**Metabolites of immortalized mouse embryonic fibroblasts carrying floxed Pkm2**

These immortalized mouse embryonic fibroblasts carry a Pkm2 allele that can be deleted by a tamoxifen-activated Cre recombinase (Cre-ER). This profile is from cells with the allele still intact. The cells were grown in DMEM with fetal bovine serum, washed in PBS and extracted with methanol for untargeted metabolite profiling.

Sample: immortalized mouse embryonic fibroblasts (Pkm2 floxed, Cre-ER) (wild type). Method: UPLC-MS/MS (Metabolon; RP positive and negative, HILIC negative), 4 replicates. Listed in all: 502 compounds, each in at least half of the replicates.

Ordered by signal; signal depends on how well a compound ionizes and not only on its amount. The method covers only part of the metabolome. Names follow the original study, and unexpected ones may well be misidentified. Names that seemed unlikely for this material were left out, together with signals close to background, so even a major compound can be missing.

Rank	Name	Seen in
1	Glutamic acid	4/4
2	Phosphocholine	4/4
3	Creatine	4/4
4	Proline	4/4
5	Malic acid	4/4
6	Oleic acid or Vaccenic acid	4/4
7	Palmitic acid	4/4
8	Aspartic acid	4/4
9	Stearic acid	4/4
10	PC 16:0_18:1	4/4
11	Threonine	4/4
12	Glutathione	4/4
13	Choline	4/4
14	PC 18:0_18:1	4/4
15	Isoleucine	4/4
16	Alanine	4/4
17	Phenylalanine	4/4
18	Pantothenic acid	4/4
19	Leucine	4/4
20	Glycine	4/4
21	Phosphate	4/4
22	MG 18:1	4/4
23	myo-Inositol	4/4
24	Glycerophosphocholine	4/4
25	Cholesterol	4/4
26	SM 18:1;O2/24:1 or SM 18:2;O2/24:0 (tentative)	4/4
27	SM 34:1;O2	4/4
28	Succinic acid	4/4
29	Valine	4/4
30	PC 16:0_16:1 (tentative)	4/4
31	Palmitoleic acid	4/4
32	PC 18:1_18:1	4/4
33	PE 18:0_18:1	4/4
34	AMP	4/4
35	Methionine	4/4
36	Arginine	4/4
37	Lactic acid	4/4
38	PC 18:0_18:2 (tentative)	4/4
39	PE 18:1_18:1	4/4
40	Lysine	4/4
41	PS 18:0_18:1	4/4
42	MG 16:0	4/4
43	Betaine	4/4
44	Myristic acid	4/4
45	PE 18:0_20:4	4/4
46	Tyrosine	4/4
47	Mannitol or Sorbitol	4/4
48	SM 18:1;O2/24:0	4/4
49	Serine	4/4
50	trans-4-Hydroxyproline	4/4
51	MG 16:1 (tentative)	4/4
52	Asparagine	4/4
53	PC 14:0_16:0	4/4
54	PC 16:0_20:4	4/4
55	PC 16:0_16:0	4/4
56	PE 16:0_18:1	4/4
57	Gulonic acid (tentative)	4/4
58	Nicotinamide	4/4
59	Cer 18:1;O2/16:0	4/4
60	PC 18:0_20:4	4/4
61	SM 18:1;O2/22:0 (tentative)	4/4
62	PI 18:0_20:4	4/4
63	Hypotaurine	4/4
64	DG 18:1_18:1 (tentative)	4/4
65	2-Oxoglutaric acid	4/4
66	UMP	4/4
67	Sphingosine	4/4
68	DG 16:0_18:1 (tentative)	4/4
69	SM 18:2;O2/16:0 or SM 18:1;O2/16:1 (tentative)	4/4
70	Linoleic acid	4/4
71	Uridine	4/4
72	Tryptophan	4/4
73	SM 41:2;O2 (tentative)	4/4
74	PE P-16:0/20:4 (tentative)	4/4
75	beta-Alanine	4/4
76	Erythronic acid (tentative)	4/4
77	HexCer 18:1;O2/24:1 (tentative)	4/4
78	PC 16:0_18:0	4/4
79	PI 18:1_18:1	4/4
80	Glycerophosphoinositol (tentative)	4/4
81	FA 20:1	4/4
82	PE 18:1_20:4 (tentative)	4/4
83	HexCer 18:1;O2/16:0	4/4
84	Hypoxanthine	4/4
85	Taurine	4/4
86	CMP	4/4
87	SM 42:3;O2 (tentative)	4/4
88	PC 16:0_22:6	4/4
89	PC 18:1_22:6 (tentative)	4/4
90	Uracil	4/4
91	MG 14:0	4/4
92	Creatinine	4/4
93	PE P-16:0/18:1 (tentative)	4/4
94	Glycerophosphoethanolamine	4/4
95	Cer 18:2;O2/24:1 (tentative)	4/4
96	IMP	4/4
97	UDP-glucose	4/4
98	SM 18:0;O2/16:0 (tentative)	4/4
99	Arachidonic acid	4/4
100	Pyroglutamic acid	4/4
101	GMP	4/4
102	SM 33:1;O2 (tentative)	4/4
103	SM 18:1;O2/14:0 or SM 16:1;O2/16:0 (tentative)	4/4
104	PE 16:1_18:1 (tentative)	4/4
105	PE P-18:0/20:4 (tentative)	4/4
106	Fumaric acid	4/4
107	UDP-N-acetylglucosamine or UDP-N-acetylgalactosamine	4/4
108	LPC 18:0	4/4
109	PG 16:0_18:1	4/4
110	Inosine	4/4
111	5'-Methylthioadenosine	4/4
112	SM 18:1;O2/23:0 (tentative)	4/4
113	PE 16:0_20:4 (tentative)	4/4
114	ADMA or SDMA	4/4
115	LPC 16:0	4/4
116	DG 16:1_18:1 (tentative)	4/4
117	SM 18:1;O2/22:1 or SM 18:2;O2/22:0 or SM 16:1;O2/24:1 (tentative)	4/4
118	Carnitine	4/4
119	LPC 18:1	4/4
120	FA 17:1	4/4
121	MG 18:2	4/4
122	DG 14:0_18:1 or DG 16:0_16:1 (tentative)	4/4
123	PE P-18:0/18:1	4/4
124	Deoxycarnitine	4/4
125	FA 20:2	4/4
126	Docosahexaenoic acid	4/4
127	CAR 2:0	4/4
128	Ornithine	4/4
129	Mead acid	4/4
130	PC P-16:0/18:1 (tentative)	4/4
131	Xanthine	4/4
132	PI 18:0_18:1 (tentative)	4/4
133	PC 14:0_20:4 (tentative)	4/4
134	PC 18:0_22:6	4/4
135	Pentadecanoic acid	4/4
136	LPE 18:0	4/4
137	Sphingadienine	4/4
138	PS 18:0_18:2	4/4
139	PS 18:1_18:1	4/4
140	PE 18:1_18:2 (tentative)	4/4
141	Cytidine	4/4
142	SM 38:1;O2 (tentative)	4/4
143	DG 16:0_18:2 (tentative)	4/4
144	Cer 18:2;O2/16:0 (tentative)	4/4
145	Cysteine	4/4
146	Pyridoxine	4/4
147	CAR 16:0	4/4
148	PI 18:0_18:2	4/4
149	Citric acid	4/4
150	FA 22:5	4/4
151	SM 39:1;O2 (tentative)	4/4
152	PE 18:0_22:6 (tentative)	4/4
153	DG 18:1_20:4 (tentative)	4/4
154	MG 20:4	4/4
155	Heptadecanoic acid	4/4
156	NAD+	4/4
157	CDP-choline	4/4
158	Adenylosuccinic acid	4/4
159	PI 16:0_18:1 (tentative)	4/4
160	DG 18:0_20:4 (tentative)	4/4
161	PE 16:0_18:2	4/4
162	Spermidine	4/4
163	Arachidic acid	4/4
164	SM 18:1;O2/18:0	4/4
165	Thioproline	4/4
166	PC P-16:0/16:0 (tentative)	4/4
167	Histidine	4/4
168	Ophthalmic acid	4/4
169	PE 16:0_22:6 (tentative)	4/4
170	PI 16:1_18:1 (tentative)	4/4
171	PG 18:0_18:1	4/4
172	Adenine	4/4
173	Cer 18:2;O2/22:0 (tentative)	4/4
174	PS 18:0_20:4	4/4
175	HexCer 18:2;O2/24:1 (tentative)	4/4
176	gamma-Glu-Cys	4/4
177	PE 18:1_22:6 (tentative)	4/4
178	Glyceric acid	4/4
179	Sphinganine	4/4
180	N-Acetylneuraminic acid	4/4
181	S-Adenosylmethionine	4/4
182	5-Aminopentanoic acid	4/4
183	UDP-galactose	4/4
184	FA 22:1	4/4
185	FA 20:3	4/4
186	SM 35:1;O2	4/4
187	DG 16:0_20:4 (tentative)	4/4
188	Glycerophosphoglycerol	4/4
189	gamma-Glu-Gly	4/4
190	PC P-16:0/16:1 (tentative)	4/4
191	LPE 18:1	4/4
192	HexCer 18:1;O2/18:0	4/4
193	FA 22:4	4/4
194	1-Methylhistidine	4/4
195	N-Acetylserine	4/4
196	PC 18:2_18:2	3/4
197	15-Methylpalmitic acid	4/4
198	SM 38:0;O2 (tentative)	4/4
199	UDP-glucuronic acid	4/4
200	Pro-Hyp	4/4
201	FA 14:1	4/4
202	PE 16:1_16:1 (tentative)	4/4
203	PI 16:0_20:4 (tentative)	4/4
204	Allantoin	4/4
205	Cys-Gly	4/4
206	Cer 18:1;O2/18:0 (tentative)	4/4
207	FA 22:3 (tentative)	4/4
208	PE P-16:0/18:2 (tentative)	4/4
209	LPE P-16:0 (tentative)	4/4
210	Cer 18:0;O2/16:0	4/4
211	gamma-Glu-Thr	4/4
212	LPE 16:0	4/4
213	Galactitol	4/4
214	N6,N6,N6-Trimethyllysine	4/4
215	HexCer 18:1;O2/20:0 (tentative)	4/4
216	dTMP	4/4
217	2-Hydroxypalmitic acid	4/4
218	gamma-Glu-Glu	4/4
219	2-Hydroxyglutaric acid	4/4
220	Glutathione disulfide	4/4
221	Orotidine	4/4
222	SM 18:0;O2/22:0 (tentative)	4/4
223	Sulfate (tentative)	4/4
224	Threonic acid	4/4
225	5-Aminovaleric acid betaine	4/4
226	Prostaglandin E2	4/4
227	Pro-Gly	4/4
228	Adenosine	4/4
229	N-Acetylmethionine	4/4
230	gamma-Glu-Val	4/4
231	Lauric acid	4/4
232	Glycerol 3-phosphate	4/4
233	Cer 32:1;O2 (tentative)	4/4
234	Argininosuccinic acid	4/4
235	FA 18:3	4/4
236	CAR 18:1	4/4
237	PC P-16:0/18:2 (tentative)	4/4
238	LPC 16:1 (tentative)	4/4
239	DG 16:0_20:3 (tentative)	4/4
240	HexCer 18:1;O2/22:1 (tentative)	4/4
241	Ribitol	4/4
242	DG 16:1_16:1 (tentative)	4/4
243	Carnosine	4/4
244	Cer 40:2;O2 (tentative)	4/4
245	Ergothioneine	4/4
246	Citrulline	4/4
247	LPS 18:0 (tentative)	4/4
248	DG 16:0_16:0 (tentative)	4/4
249	LPE P-18:1 (tentative)	4/4
250	FA 22:2	4/4
251	Coenzyme A	4/4
252	HexCer 18:2;O2/22:0 (tentative)	4/4
253	SM 18:1;O2/18:1 or SM 18:2;O2/18:0	4/4
254	LPE P-18:0 (tentative)	4/4
255	SPB 16:1;O2 (tentative)	4/4
256	N-Monomethylarginine	4/4
257	Putrescine	4/4
258	1-Pyrroline-5-carboxylic acid	4/4
259	C-Glycosyltryptophan	4/4
260	Thiamine	4/4
261	Cer 18:2;O2/18:0 (tentative)	4/4
262	PI 18:1_18:2 (tentative)	4/4
263	Isocitric acid	4/4
264	4-Hydroxyphenyllactic acid	4/4
265	N1-Acetylspermidine or N8-Acetylspermidine	4/4
266	CDP-ethanolamine	4/4
267	MG 22:6	4/4
268	DG 18:0_22:6 (tentative)	4/4
269	Ribonic acid	4/4
270	UDP	4/4
271	CMP-N-acetylneuraminic acid	4/4
272	LPI 18:0	4/4
273	SM 36:0;O2 (tentative)	4/4
274	Glucuronic acid	4/4
275	SM 18:2;O2/23:1 (tentative)	4/4
276	Phytosphingosine	4/4
277	Methionine sulfoxide	4/4
278	HexCer 18:1;O2/23:1 or HexCer 17:1;O2/24:1 (tentative)	4/4
279	Pipecolic acid	4/4
280	DG 30:1 (tentative)	4/4
281	ADP	4/4
282	PC P-16:0/20:4 (tentative)	4/4
283	SM 32:2;O2 (tentative)	4/4
284	CAR 18:0	4/4
285	PG 18:1_18:1	4/4
286	N-Acetylglutamine	4/4
287	Galactosylhydroxylysine	4/4
288	CAR 14:0	4/4
289	Cer 38:1;O2 (tentative)	4/4
290	Glycerol	4/4
291	N-Acetylalanine	4/4
292	EPA	4/4
293	Methylmalonic acid	4/4
294	Nonadecanoic acid	4/4
295	Cer 18:1;O2/16:0;OH	4/4
296	Cer 18:1;O2/17:0 (tentative)	4/4
297	NMN	4/4
298	4-Guanidinobutanoic acid	4/4
299	DG 16:0_22:6 (tentative)	4/4
300	DG 14:0_16:0	4/4
301	CAR 16:1 (tentative)	4/4
302	S-Adenosylhomocysteine	4/4
303	Pyridoxal	4/4
304	LacCer 18:1;O2/16:0	4/4
305	N-Acetylthreonine	4/4
306	MG 22:6 (tentative)	4/4
307	SM 37:1;O2 (tentative)	4/4
308	Sedoheptulose 7-phosphate	4/4
309	gamma-Glu-Leu	4/4
310	Erythritol	4/4
311	LacCer 18:1;O2/24:1 (tentative)	4/4
312	DG 32:1 (tentative)	4/4
313	gamma-Glu-Ile (tentative)	4/4
314	DG 34:3 (tentative)	4/4
315	S-Methylglutathione	4/4
316	N-Acetylglucosamine or N-Acetylgalactosamine	4/4
317	PE 16:0_16:0 (tentative)	4/4
318	Phe-Gly	4/4
319	Methyl phosphate	4/4
320	2-Aminoadipic acid	4/4
321	epsilon-(gamma-Glutamyl)lysine	4/4
322	SM 38:2;O2 (tentative)	4/4
323	Pyridoxamine	4/4
324	Oleoyl ethanolamide	4/4
325	PE 16:0_18:0 (tentative)	4/4
326	N-Acetylglucosaminylasparagine	4/4
327	Homocysteine	4/4
328	17-Methylstearic acid	4/4
329	Arabitol or Xylitol	4/4
330	Pantetheine	4/4
331	SM 18:0;O2/14:0 (tentative)	4/4
332	N-Formylmethionine	4/4
333	Glucose	4/4
334	Uric acid	4/4
335	Val-Gly	4/4
336	SM 33:2;O2 (tentative)	4/4
337	LPI 18:1 (tentative)	4/4
338	LPG 18:1 (tentative)	4/4
339	5-Methyltetrahydrofolic acid	4/4
340	Dimethylglycine	4/4
341	Palmitoylethanolamide	4/4
342	3-Dehydrosphinganine	4/4
343	Glycerophosphoserine (tentative)	4/4
344	dTDP	3/4
345	4-Acetamidobutanoic acid	4/4
346	FA 24:6	4/4
347	2-Hydroxystearic acid	4/4
348	Kynurenine	4/4
349	Palmitoylcholine	4/4
350	LPC 18:2	4/4
351	Adipic acid	4/4
352	Glucose 6-phosphate	4/4
353	Stearoyl ethanolamide	4/4
354	LPC 24:0	4/4
355	CDP	4/4
356	Galactose 1-phosphate	4/4
357	Pyridoxal 5'-phosphate	4/4
358	Ribose 1-phosphate	4/4
359	Pyridoxamine 5'-phosphate	4/4
360	Imidazolelactic acid	4/4
361	dAMP	4/4
362	3-Aminoisobutyric acid	4/4
363	Retinol	4/4
364	Pyruvic acid	4/4
365	dCMP	4/4
366	PG 16:0_16:0	4/4
367	Acetylglycine	4/4
368	Ile-Gly	4/4
369	Inositol 1-phosphate	4/4
370	Xylulose 5-phosphate	4/4
371	Nicotinamide riboside	4/4
372	Gly-Leu	4/4
373	Hexose diphosphate	4/4
374	LPI 20:4 (tentative)	4/4
375	N-Acetylglucosamine 1-phosphate	4/4
376	7-Methylguanine	4/4
377	Methylsuccinic acid	4/4
378	Thymidine	4/4
379	SM 43:1;O2 (tentative)	4/4
380	3-Hydroxystearic acid	4/4
381	3-Hydroxyhexadecanoic acid	4/4
382	N-Acetylglucosamine 6-phosphate	4/4
383	3-Hydroxyisovaleric acid	4/4
384	FAD	4/4
385	Benzoic acid	4/4
386	Leu-Gly	4/4
387	SM 40:3;O2 (tentative)	4/4
388	Ribose	4/4
389	alpha-Tocopherol	3/4
390	NADH	4/4
391	Xanthosine 5'-monophosphate	4/4
392	3-Hydroxybutyrylcarnitine	4/4
393	Val-Gln	4/4
394	Deoxyinosine	4/4
395	2'-O-Methylcytidine	4/4
396	Aconitic acid	4/4
397	Carboxyethyl-GABA	4/4
398	Deoxycytidine	4/4
399	UTP	4/4
400	LPG 16:0 (tentative)	4/4
401	N-Acetylasparagine	4/4
402	Gly-Val	4/4
403	CAR 17:0 (tentative)	4/4
404	1-Methyladenosine	4/4
405	Xanthosine	4/4
406	Deoxyguanosine	4/4
407	Ribulonic acid or Xylulonic acid (tentative)	4/4
408	Phenyllactic acid	4/4
409	Tyr-Gly	4/4
410	Pyridoxine 5'-phosphate	4/4
411	Succinyladenosine	4/4
412	N-Stearoyltaurine	4/4
413	LPC 16:0 (tentative)	4/4
414	LPI 16:0	4/4
415	Oleoyl-CoA	4/4
416	4-Hydroxyglutamic acid	4/4
417	Bilirubin	4/4
418	LPE 18:0 (tentative)	4/4
419	Sedoheptulose	4/4
420	Arabonic acid or Xylonic acid	4/4
421	1-Methylimidazoleacetic acid	4/4
422	Pseudouridine	4/4
423	Phe-Ala	4/4
424	Formiminoglutamic acid	4/4
425	CAR 18:2 (tentative)	4/4
426	N-Acetylmethionine sulfoxide	4/4
427	7-Dehydrocholesterol	4/4
428	Deoxyuridine	4/4
429	Cholest-4-en-3-one	4/4
430	DG 18:2_20:4 (tentative)	3/4
431	Phosphocreatine	4/4
432	LPE 20:4 (tentative)	4/4
433	Succinylcarnitine	4/4
434	GDP-fucose	4/4
435	2-Hydroxyadipic acid	4/4
436	N-Oleoyl taurine	4/4
437	Ribulose 5-phosphate	4/4
438	3-Hydroxydodecanoic acid	4/4
439	5-Methylcytidine	4/4
440	CAR 14:1 (tentative)	4/4
441	CAR 16:0;OH	4/4
442	Indolelactic acid	4/4
443	ADP-ribose	4/4
444	N-Glycolylneuraminic acid	4/4
445	Leu-Gln (tentative)	4/4
446	Fructose	4/4
447	7-Hydroxycholesterol	4/4
448	Dihydroxyacetone phosphate	4/4
449	LPG 18:0	4/4
450	dADP	4/4
451	CAR 20:1 (tentative)	3/4
452	CTP	4/4
453	Palmitoleoyl ethanolamide (tentative)	4/4
454	LPG 18:2 (tentative)	4/4
455	Acetyl-CoA	4/4
456	LPS 16:0 (tentative)	4/4
457	N2,N2-Dimethylguanosine	4/4
458	Pantetheine 4'-phosphate	4/4
459	3-Methylglutaconic acid	4/4
460	CAR 3:0;DC	4/4
461	5-Methyluridine	4/4
462	CAR 20:4	4/4
463	Val-Leu	3/4
464	LPS 18:1	4/4
465	N-Acetylphenylalanine	4/4
466	Methylguanidine	4/4
467	Thymine	4/4
468	Anandamide	4/4
469	Ala-Leu	4/4
470	Riboflavin	4/4
471	CAR 12:0	4/4
472	N-Palmitoyltaurine	4/4
473	2-Oxoarginine (tentative)	4/4
474	N-Acetylarginine	3/4
475	Thiamine pyrophosphate	4/4
476	Adenosine 2'-phosphate	3/4
477	4-Hydroxynonenal glutathione	4/4
478	Trp-Gly	4/4
479	Gly-Ile	4/4
480	Prostaglandin F2alpha	3/4
481	3-Methylhistidine	4/4
482	3'-AMP	2/4
483	CAR 20:0 (tentative)	3/4
484	Cysteic acid	4/4
485	4-Hydroxyphenylpyruvic acid	4/4
486	Myristoyl-CoA	4/4
487	S-Methylcysteine	4/4
488	Cysteine-glutathione disulfide	4/4
489	N-Acetylvaline	3/4
490	3-Hydroxyoctanoic acid	2/4
491	2'-O-Methyluridine	4/4
492	FMN	4/4
493	N6-Carbamoylthreonyladenosine	4/4
494	3-Methylcytidine	3/4
495	5-Hydroxyindoleacetic acid	4/4
496	N6-Acetyllysine	4/4
497	6-Oxopiperidine-2-carboxylic acid	2/4
498	Thr-Phe	4/4
499	N-Acetyltyrosine	3/4
500	S-Lactoylglutathione	3/4
501	gamma-Glu-Phe	2/4
502	N-Acetylisoleucine	2/4

Glutamate leads, followed by phosphocholine, creatine, proline and malate. Free fatty acids and monoacylglycerols such as MG 18:1 and MG 16:0 are relatively prominent among the lipids.